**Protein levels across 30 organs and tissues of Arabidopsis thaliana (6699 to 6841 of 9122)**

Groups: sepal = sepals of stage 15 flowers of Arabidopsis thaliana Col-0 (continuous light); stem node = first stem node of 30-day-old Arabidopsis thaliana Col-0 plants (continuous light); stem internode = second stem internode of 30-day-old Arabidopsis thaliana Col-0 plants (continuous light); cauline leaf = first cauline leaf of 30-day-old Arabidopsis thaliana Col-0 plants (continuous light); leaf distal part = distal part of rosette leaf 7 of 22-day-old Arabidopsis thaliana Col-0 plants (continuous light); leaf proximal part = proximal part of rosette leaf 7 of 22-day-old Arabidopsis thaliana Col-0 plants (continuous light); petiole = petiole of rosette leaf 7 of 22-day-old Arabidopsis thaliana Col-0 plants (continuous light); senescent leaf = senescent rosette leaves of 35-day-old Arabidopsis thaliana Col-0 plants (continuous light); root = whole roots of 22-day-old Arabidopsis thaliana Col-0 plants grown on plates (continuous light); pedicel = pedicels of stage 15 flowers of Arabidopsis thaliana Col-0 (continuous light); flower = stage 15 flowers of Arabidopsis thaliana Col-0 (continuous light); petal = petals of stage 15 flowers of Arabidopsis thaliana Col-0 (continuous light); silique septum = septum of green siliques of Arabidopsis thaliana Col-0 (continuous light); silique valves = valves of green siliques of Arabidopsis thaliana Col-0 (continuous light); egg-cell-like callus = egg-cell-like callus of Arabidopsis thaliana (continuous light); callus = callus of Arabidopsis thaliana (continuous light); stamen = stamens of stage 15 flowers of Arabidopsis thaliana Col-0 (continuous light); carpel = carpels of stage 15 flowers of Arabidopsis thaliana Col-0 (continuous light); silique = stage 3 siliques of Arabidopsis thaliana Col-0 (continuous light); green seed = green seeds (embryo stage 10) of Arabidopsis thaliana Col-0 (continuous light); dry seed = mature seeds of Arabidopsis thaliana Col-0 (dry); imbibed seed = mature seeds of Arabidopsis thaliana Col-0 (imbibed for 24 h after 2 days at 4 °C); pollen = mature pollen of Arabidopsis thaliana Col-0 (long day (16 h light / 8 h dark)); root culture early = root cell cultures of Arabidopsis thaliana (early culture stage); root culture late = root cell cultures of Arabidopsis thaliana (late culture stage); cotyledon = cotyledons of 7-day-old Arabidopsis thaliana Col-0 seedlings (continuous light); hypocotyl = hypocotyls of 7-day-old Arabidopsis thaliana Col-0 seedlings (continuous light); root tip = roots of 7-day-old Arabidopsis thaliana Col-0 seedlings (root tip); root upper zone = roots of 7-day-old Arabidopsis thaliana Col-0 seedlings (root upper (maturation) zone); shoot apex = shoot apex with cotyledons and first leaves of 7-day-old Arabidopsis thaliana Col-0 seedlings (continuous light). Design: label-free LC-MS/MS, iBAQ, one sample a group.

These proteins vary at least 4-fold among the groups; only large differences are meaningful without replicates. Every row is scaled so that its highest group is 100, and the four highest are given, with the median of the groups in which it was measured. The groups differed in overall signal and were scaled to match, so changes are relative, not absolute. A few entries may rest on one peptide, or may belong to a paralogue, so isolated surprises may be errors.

symbol,protein_name,levels
PVA42,Vesicle-associated protein 4-2,"egg-cell-like callus (100), silique valves (100), stem node (73), cauline leaf (72), median of 30 (48)"
ISE2,DExH-box ATP-dependent RNA helicase DExH15 chloroplastic,"shoot apex (100), cotyledon (96), leaf distal part (66), leaf proximal part (48), median of 30 (10)"
XI-A,Myosin-7,"pollen (100), stamen (16), leaf proximal part (8), leaf distal part (6), median of 30 (3)"
EIF4G,Eukaryotic translation initiation factor 4G,"pollen (100), cotyledon (78), green seed (74), dry seed (65), median of 30 (31)"
CIP4.1,,"leaf distal part (100), shoot apex (44), root culture early (25), egg-cell-like callus (23), median of 30 (3)"
At1g80180,MAPK kinase substrate protein At1g80180,"cauline leaf (100), silique valves (70), dry seed (66), imbibed seed (58), median of 28 (27)"
At5g08200,At5g08200,"pollen (100), stamen (19), stem internode (14), root tip (9), median of 30 (4)"
At3g24040,Glycosyltransferase,"pollen (100), stamen (39), pedicel (37), silique (35), median of 29 (23)"
At1g80160,GLYI7,"silique septum (100), petal (99), sepal (81), silique valves (59), median of 26 (11)"
UGT85A5,UDP-glycosyltransferase 85A5,"imbibed seed (100), dry seed (73), sepal (28), cotyledon (26), median of 26 (4)"
At1g06250,Phospholipase A1-IIalpha,"pollen (100), stamen (14), green seed (4), petal (2), median of 16 (<1)"
At4g23860,PHD finger protein-like protein,"egg-cell-like callus (100), root culture early (91), carpel (63), root culture late (50), median of 30 (13)"
CSLA9,Glucomannan 4-beta-mannosyltransferase 9,"stem internode (100), stem node (92), pedicel (27), petiole (25), median of 30 (4)"
At1g75170,Sec14p-like phosphatidylinositol transfer family protein,"green seed (100), silique (98), senescent leaf (76), stem node (74), median of 30 (42)"
AHA10,"ATPase 10, plasma membrane-type","imbibed seed (100), green seed (90), dry seed (79), silique (41), median of 29 (<1)"
ELC,Protein ELC,"pollen (100), dry seed (92), imbibed seed (37), root culture early (32), median of 30 (18)"
AT4G16550,,"root culture early (100), cotyledon (2), root culture late (2), imbibed seed (2), median of 10 (<1)"
CRR41,"Protein CHLORORESPIRATORY REDUCTION 41, chloroplastic","cauline leaf (100), cotyledon (91), leaf distal part (80), sepal (75), median of 27 (16)"
TED7,Protein TRACHEARY ELEMENT DIFFERENTIATION-RELATED 7,"hypocotyl (100), silique septum (83), root (67), stem node (66), median of 23 (30)"
At5g59480,Putative ripening-related protein-like,"pollen (100), leaf distal part (41), carpel (37), pedicel (35), median of 30 (13)"
FY,Flowering time control protein FY,"root culture early (100), root culture late (99), callus (97), egg-cell-like callus (61), median of 30 (25)"
ASK4,SKP1-like protein 4,"egg-cell-like callus (100), root culture early (66), root culture late (66), silique (22), median of 30 (8)"
At1g22630,Uncharacterized protein,"leaf proximal part (100), leaf distal part (86), cauline leaf (79), shoot apex (75), median of 24 (9)"
TIC21,"Protein TIC 21, chloroplastic","silique septum (100), root culture late (99), leaf distal part (99), sepal (98), median of 30 (53)"
PVA41,Vesicle-associated protein 4-1,"silique valves (100), cauline leaf (86), leaf proximal part (84), root culture late (80), median of 30 (36)"
SSL13,Protein STRICTOSIDINE SYNTHASE-LIKE 13,"stamen (100), flower (10), petal (2), silique (1), median of 18 (<1)"
MTP1,Metal tolerance protein 1,"pollen (100), root culture early (86), root tip (67), petal (64), median of 30 (33)"
CYP81F1,Cytochrome P450 81F1,"silique septum (100), silique valves (57), sepal (40), senescent leaf (39), median of 30 (8)"
At2g44360,Ecotropic viral integration site protein,"petiole (100), leaf distal part (98), leaf proximal part (69), root culture early (43), median of 30 (19)"
CPSF160,Cleavage and polyadenylation specificity factor subunit 1,"callus (100), root culture late (93), stamen (80), egg-cell-like callus (80), median of 30 (36)"
At3g18240,Small ribosomal subunit protein mS35 mitochondrial conserved domain-containing protein,"root tip (100), root culture early (86), root upper zone (80), root culture late (77), median of 30 (23)"
At2g34570,Uncharacterized protein At2g34570,"root culture early (100), root culture late (29), callus (27), root tip (25), median of 28 (4)"
TUBA6,Tubulin alpha-6 chain,"stem internode (100), stem node (70), leaf proximal part (34), pedicel (24), median of 26 (6)"
MICU,"Calcium uptake protein, mitochondrial","pollen (100), stamen (16), egg-cell-like callus (16), cauline leaf (11), median of 29 (6)"
At2g26340,Expressed protein,"imbibed seed (100), cauline leaf (74), leaf proximal part (62), leaf distal part (59), median of 29 (7)"
SP1L2,Protein SPIRAL1-like 2,"silique septum (100), hypocotyl (95), root (66), green seed (46), median of 18 (6)"
At5g09450,"Pentatricopeptide repeat-containing protein At5g09450, mitochondrial","egg-cell-like callus (100), root culture late (44), petiole (18), root tip (16), median of 30 (8)"
AT3G57220,,"egg-cell-like callus (100), root upper zone (74), shoot apex (70), petal (66), median of 28 (10)"
TOM2AH2,Tetraspanin-18,"senescent leaf (100), silique valves (94), cotyledon (68), root (67), median of 29 (29)"
MIP2,MAG2-interacting protein 2,"pollen (100), root (38), root upper zone (32), stamen (31), median of 30 (15)"
ABCG20,ABC transporter G family member 20,"green seed (100), stamen (71), imbibed seed (26), dry seed (23), median of 27 (2)"
At2g32850,non-specific serine/threonine protein kinase,"pollen (100), stem internode (51), petiole (45), root tip (38), median of 30 (22)"
FLZ6,FCS-Like Zinc finger 6,"stem internode (100), dry seed (49), pedicel (46), green seed (42), median of 24 (13)"
NOA1,"NO-associated protein 1, chloroplastic/mitochondrial","shoot apex (100), cotyledon (75), leaf distal part (50), root culture early (27), median of 29 (7)"
At3g07030,Alba DNA/RNA-binding protein,"pollen (100), imbibed seed (83), egg-cell-like callus (69), callus (35), median of 30 (13)"
At3g55605,At3g55605,"root culture early (100), callus (96), root culture late (89), egg-cell-like callus (66), median of 30 (18)"
At3g18760,Translation elongation factor EF1B/ribosomal protein S6 family protein,"root culture early (100), root culture late (98), root tip (97), carpel (69), median of 28 (24)"
GLO3,Peroxisomal (S)-2-hydroxyacid oxidase GLO3,"imbibed seed (100), dry seed (52), leaf proximal part (51), silique septum (46), median of 29 (23)"
NAA20,N-terminal acetyltransferase B complex catalytic subunit NAA20,"egg-cell-like callus (100), pollen (54), flower (33), shoot apex (33), median of 30 (24)"
At3g61080,"Protein-ribulosamine 3-kinase, chloroplastic","cotyledon (100), silique valves (80), leaf proximal part (71), cauline leaf (68), median of 30 (21)"
At5g51880,Fe2OG dioxygenase domain-containing protein,"pollen (100), root tip (56), leaf distal part (47), stamen (45), median of 30 (31)"
At3g50280,Uncharacterized acetyltransferase At3g50280,"pedicel (100), carpel (90), silique (79), flower (62), median of 30 (8)"
TRM112B,Multifunctional methyltransferase subunit TRM112 homolog B,"root culture early (100), egg-cell-like callus (97), shoot apex (80), root tip (78), median of 30 (42)"
CYP71B14,Cytochrome P450 71B14,"imbibed seed (100), dry seed (77), leaf proximal part (<1), pollen (<1), median of 17 (<1)"
At1g09794,Cx9C motif-containing protein 4,"pollen (100), silique septum (43), stamen (37), root (26), median of 22 (12)"
PEX11B,Peroxisomal membrane protein 11B,"cotyledon (100), leaf proximal part (68), shoot apex (67), cauline leaf (60), median of 20 (18)"
At3g25700,Eukaryotic aspartyl protease family protein,"hypocotyl (100), senescent leaf (79), silique valves (54), cotyledon (42), median of 28 (23)"
At1g30720,Berberine bridge enzyme-like 10,"egg-cell-like callus (100), callus (82), root upper zone (65), root (52), median of 25 (<1)"
At2g37230,Large ribosomal subunit protein mL102 (rPPR5),"root tip (100), root culture late (87), egg-cell-like callus (75), callus (68), median of 30 (28)"
At3g21600,Senescence/dehydration-associated protein-like protein,"carpel (100), flower (93), petal (87), shoot apex (86), median of 30 (43)"
PCMP-E3,Putative pentatricopeptide repeat-containing protein At1g03510,"cotyledon (100), senescent leaf (39), root culture early (30), stem node (29), median of 8 (<1)"
At2g47680,DExH-box ATP-dependent RNA helicase DExH8,"root culture early (100), callus (46), root culture late (30), egg-cell-like callus (12), median of 30 (2)"
SCPL47,Serine carboxypeptidase-like 47,"carpel (100), silique (68), flower (54), senescent leaf (14), median of 24 (1)"
NUDT20,"Nudix hydrolase 20, chloroplastic","leaf proximal part (100), senescent leaf (87), petiole (67), cauline leaf (62), median of 30 (22)"
AHL4,AT-hook motif nuclear-localized protein 4,"callus (100), carpel (80), root culture early (68), root culture late (64), median of 28 (14)"
At1g20770,Vacuolar ATPase assembly protein VMA22,"pollen (100), root tip (60), root culture early (47), root culture late (43), median of 30 (18)"
At2g34930,Disease resistance family protein / LRR family protein,"cauline leaf (100), sepal (69), senescent leaf (63), callus (46), median of 30 (8)"
PUB4,U-box domain-containing protein 4,"pollen (100), silique septum (43), stamen (42), imbibed seed (40), median of 30 (30)"
SEC15B,Exocyst complex component SEC15B,"root culture late (100), cauline leaf (86), root culture early (86), petal (73), median of 30 (53)"
CBSCBSPB1,CBS domain-containing protein CBSCBSPB1,"senescent leaf (100), silique septum (81), pollen (66), silique valves (57), median of 30 (18)"
At2g39805,Protein YIP,"imbibed seed (100), dry seed (60), pollen (51), stem internode (44), median of 30 (20)"
At4g22530,S-adenosyl-L-methionine-dependent methyltransferases superfamily protein,"callus (100), stem node (70), pollen (65), root upper zone (64), median of 30 (25)"
UBP8,Ubiquitin carboxyl-terminal hydrolase 8,"pollen (100), stamen (32), root culture early (30), root tip (26), median of 30 (12)"
At1g53040,"tRNA (Met) cytidine acetyltransferase, putative (DUF616)","pollen (100), stamen (25), senescent leaf (13), root (7), median of 29 (4)"
OXA1L,Mitochondrial inner membrane protein OXA1-like,"egg-cell-like callus (100), root tip (74), callus (71), root culture early (68), median of 30 (25)"
At1g62730,At1g62730,"root culture late (100), root culture early (54), egg-cell-like callus (33), leaf proximal part (21), median of 30 (10)"
HISN5B,"Imidazoleglycerol-phosphate dehydratase 2, chloroplastic","pollen (100), cotyledon (60), egg-cell-like callus (54), cauline leaf (51), median of 30 (15)"
RPL2-C,"Large ribosomal subunit protein uL2my, C-terminal part","root culture early (100), root upper zone (70), root tip (51), callus (50), median of 29 (22)"
RPS16-2,Small ribosomal subunit protein bS16m/bS16c,"root culture early (100), root tip (87), root culture late (66), root upper zone (66), median of 29 (27)"
At1g70720,Plant invertase/pectin methylesterase inhibitor superfamily protein,"petal (100), flower (15), stamen (15), sepal (<1), median of 12 (<1)"
RPS19B,Small ribosomal subunit protein eS19y,"dry seed (100), green seed (73), pollen (53), root culture early (28), median of 26 (6)"
DPA,Transcription factor-like protein DPA,"dry seed (100), root upper zone (10), root culture early (10), root tip (5), median of 20 (1)"
At5g34885,Inhibitor/lipid-transfer protein/seed storage 2S albumin superfamily protein (DUF784),"carpel (100), senescent leaf (64), flower (56), silique (28), median of 8 (15)"
At2g41600,Mitochondrial glycoprotein family protein,"egg-cell-like callus (100), root culture early (77), pollen (60), dry seed (59), median of 30 (29)"
At4g08940,At4g08940,"pollen (100), silique (27), dry seed (27), root (24), median of 30 (15)"
SAL4,"Probable 3'(2'),5'-bisphosphate nucleotidase 4","callus (100), egg-cell-like callus (30), root culture late (20), root (12), median of 18 (3)"
GGH1,Gamma-glutamyl hydrolase 1,"root tip (100), root upper zone (97), root (93), stamen (50), median of 30 (19)"
At5g54062,Egg cell-secreted-like protein,"carpel (100), silique septum (82), dry seed (57), silique (47), median of 14 (10)"
At4g31570,Nucleoporin,"pollen (100), stamen (26), root tip (23), root (20), median of 30 (13)"
INVD,Probable alkaline/neutral invertase D,"pollen (100), stamen (18), root upper zone (16), root (13), median of 29 (5)"
EXPA18,Expansin-A18,"root (100), root upper zone (87), root tip (78), callus (13), median of 11 (1)"
At2g29320,Tropinone reductase homolog At2g29320,"senescent leaf (100), silique valves (80), cotyledon (74), sepal (74), median of 26 (30)"
TPS27,,"root (100), root upper zone (71), root tip (29), senescent leaf (5), median of 27 (<1)"
At5g14350,Pentatricopeptide repeat (PPR) superfamily protein,"cauline leaf (100), sepal (39), pedicel (31), stem internode (25), median of 21 (2)"
PDP3,PWWP domain-containing protein 3,"imbibed seed (100), dry seed (87), egg-cell-like callus (73), callus (62), median of 30 (26)"
TOL5,TOM1-like protein 5,"root culture early (100), dry seed (74), imbibed seed (63), root culture late (57), median of 30 (18)"
At4g33480,At4g33480,"shoot apex (100), cotyledon (90), cauline leaf (66), leaf distal part (63), median of 30 (25)"
SDP1L,Triacylglycerol lipase SDP1L,"pollen (100), stamen (13), flower (3), petal (3), median of 28 (<1)"
STA1,Protein STABILIZED1,"egg-cell-like callus (100), root culture late (80), dry seed (76), callus (65), median of 30 (35)"
At1g50440,RING/FYVE/PHD zinc finger superfamily protein,"pollen (100), senescent leaf (11), cauline leaf (5), cotyledon (4), median of 26 (1)"
PPRD2,Polyprenal reductase 2,"root culture late (100), callus (54), silique valves (50), silique septum (46), median of 30 (15)"
At3g45050,At3g45050,"cotyledon (100), shoot apex (73), leaf proximal part (71), leaf distal part (65), median of 26 (13)"
DGD2,"Digalactosyldiacylglycerol synthase 2, chloroplastic","pollen (100), leaf distal part (73), silique (72), petiole (70), median of 30 (35)"
PFK4,"ATP-dependent 6-phosphofructokinase 4, chloroplastic","silique septum (100), senescent leaf (86), silique valves (73), cauline leaf (56), median of 30 (31)"
At5g11580,Regulator of chromosome condensation (RCC1) family protein,"cotyledon (100), shoot apex (71), sepal (65), leaf distal part (64), median of 30 (38)"
SS2,"Starch synthase 2, chloroplastic/amyloplastic","cotyledon (100), leaf distal part (69), cauline leaf (69), shoot apex (60), median of 30 (26)"
CDKB1-1,Cyclin-dependent kinase B1-1,"root culture early (100), egg-cell-like callus (86), root tip (49), root culture late (32), median of 30 (5)"
At4g09150,T-complex protein 11,"pollen (100), imbibed seed (40), dry seed (37), stamen (21), median of 30 (4)"
COIL,Coilin,"root culture late (100), root culture early (82), callus (56), egg-cell-like callus (45), median of 30 (9)"
PFD3,Prefoldin subunit 3,"egg-cell-like callus (100), dry seed (97), pollen (82), root culture late (64), median of 30 (28)"
RPS25D,Small ribosomal subunit protein eS25x,"green seed (100), imbibed seed (90), pollen (86), dry seed (58), median of 26 (12)"
CKX2,Cytokinin dehydrogenase 2,"green seed (100), stamen (23), imbibed seed (18), silique septum (14), median of 27 (3)"
At5g20600,AT5g20600/F7C8_190,"root culture early (100), root culture late (72), egg-cell-like callus (34), callus (30), median of 30 (7)"
KUA1,Transcription factor KUA1,"cotyledon (100), pedicel (62), cauline leaf (52), stem internode (48), median of 30 (24)"
NPF2.10,Protein NRT1/ PTR FAMILY 2.10,"stamen (100), cauline leaf (94), sepal (93), petal (83), median of 30 (36)"
XCT,Protein XAP5 CIRCADIAN TIMEKEEPER,"root culture late (100), root culture early (92), egg-cell-like callus (80), carpel (76), median of 30 (35)"
At3g12370,Large ribosomal subunit protein uL10c,"root tip (100), egg-cell-like callus (83), root culture late (78), root culture early (61), median of 30 (24)"
NHL12,NDR1/HIN1-like protein 12,"petal (100), silique valves (80), stamen (69), sepal (59), median of 22 (31)"
At4g08960,Serine/threonine-protein phosphatase 2A activator,"pollen (100), egg-cell-like callus (56), root (25), root tip (24), median of 30 (16)"
At3g04480,Diphthine--ammonia ligase,"leaf proximal part (100), root culture early (94), leaf distal part (93), petiole (91), median of 30 (35)"
CABIN1,Calcineurin-binding protein 1,"leaf proximal part (100), leaf distal part (91), petiole (71), senescent leaf (59), median of 30 (14)"
At4g00390,Probable transcription factor At4g00390,"root culture late (100), pollen (88), root culture early (59), egg-cell-like callus (33), median of 26 (3)"
At4g37560,Acetamidase/Formamidase family protein,"dry seed (100), silique valves (81), senescent leaf (68), cauline leaf (53), median of 28 (9)"
AT1G32280,,"green seed (100), dry seed (69), carpel (55), silique (49), median of 18 (3)"
AVT1A,Amino acid transporter AVT1A,"pollen (100), stamen (20), green seed (15), root culture early (12), median of 28 (2)"
BPM3,BTB/POZ and MATH domain-containing protein 3,"pollen (100), stamen (28), egg-cell-like callus (11), flower (4), median of 25 (1)"
At4g37660,AT4g37660/F19F18_150,"pollen (100), root culture early (78), silique (63), shoot apex (63), median of 30 (23)"
PCMP-H21,Pentatricopeptide repeat-containing protein At1g20230,"root upper zone (100), leaf proximal part (19), egg-cell-like callus (11), callus (6), median of 27 (1)"
NAS2,Nicotianamine synthase 2,"root upper zone (100), root tip (97), root (48), sepal (1), median of 15 (<1)"
At4g36010,Pathogenesis-related thaumatin superfamily protein,"dry seed (100), stem internode (66), stem node (38), silique septum (31), median of 23 (9)"
At5g57950,PDZ domain-containing protein,"egg-cell-like callus (100), dry seed (96), root culture early (77), root upper zone (64), median of 30 (32)"
SBT3.1,Subtilisin-like protease SBT3.1,"imbibed seed (100), dry seed (8), silique septum (1), carpel (<1), median of 10 (<1)"
NIP4-1,Putative aquaporin NIP4-1,"pollen (100), stamen (31), petal (4), flower (4), median of 8 (3)"
GAUT3,Probable galacturonosyltransferase 3,"pollen (100), stamen (20), egg-cell-like callus (13), callus (12), median of 30 (7)"
AOX1C,"Ubiquinol oxidase 1c, mitochondrial","egg-cell-like callus (100), root culture early (75), root culture late (34), sepal (30), median of 28 (13)"
DDB1B,DNA damage-binding protein 1b,"root culture early (100), root culture late (94), egg-cell-like callus (55), callus (52), median of 30 (24)"
At2g28580,"Transmembrane protein, putative (DUF247)","imbibed seed (100), silique septum (7), stem node (5), petiole (3), median of 20 (<1)"
At2g27260,(thale cress) hypothetical protein,"imbibed seed (100), egg-cell-like callus (92), green seed (70), dry seed (56), median of 30 (25)"
At3g11620,Alpha/beta-Hydrolases superfamily protein,"imbibed seed (100), dry seed (62), green seed (57), petal (22), median of 30 (11)"
At3g04010,"glucan endo-1,3-beta-D-glucosidase","root upper zone (100), senescent leaf (78), root (72), root tip (64), median of 28 (9)"
At2g39670,Radical SAM superfamily protein,"shoot apex (100), cotyledon (72), leaf distal part (39), pedicel (34), median of 29 (10)"
At5g14430,Probable methyltransferase PMT9,"root culture early (100), shoot apex (53), silique (52), cotyledon (50), median of 30 (29)"
AT1G51850,,"root upper zone (100), root tip (76), root (51), hypocotyl (8), median of 26 (<1)"